== Metabolite changes after CHML knockout in human Huh7 liver cancer cells (negative-mode LC-MS) ==

CHML encodes Rab escort protein 2, which presents Rab GTPases for geranylgeranylation and so supports membrane trafficking. In this study it was linked to migration and invasion of liver cancer cells. CHML was knocked out by gene editing in the Huh7 hepatoma line. Methanol extracts of knockout and parental cells were compared by untargeted negative-mode LC-MS.

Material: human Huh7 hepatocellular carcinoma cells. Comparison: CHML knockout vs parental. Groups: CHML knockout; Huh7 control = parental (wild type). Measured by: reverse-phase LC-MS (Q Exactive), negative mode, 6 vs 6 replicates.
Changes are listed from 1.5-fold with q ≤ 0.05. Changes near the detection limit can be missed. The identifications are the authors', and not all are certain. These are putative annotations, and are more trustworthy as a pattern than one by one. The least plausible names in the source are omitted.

Of 93 compounds tested, 3 were higher and 4 lower in “CHML knockout” than in “Huh7 control”.

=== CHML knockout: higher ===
Xanthosine: 2.6x, 6/6 agree; Xanthine: 2.2x, 6/6 agree; N-Acetylneuraminic acid: 1.6x, 6/6 agree.

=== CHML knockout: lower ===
Pantothenic acid: 3.5x, 5/6 agree; PE P-16:0/22:6: 1.6x, 6/6 agree; Glutamine: 1.6x, 6/6 agree; PE P-16:0/16:1: 1.5x, 6/6 agree.

The purine catabolites xanthine and xanthosine are higher in the knockout cells. Pantothenic acid, the vitamin precursor of coenzyme A, is lower, as is glutamine. The knockout is a single edited line compared with the parental cells, so some differences may reflect clonal variation rather than loss of CHML.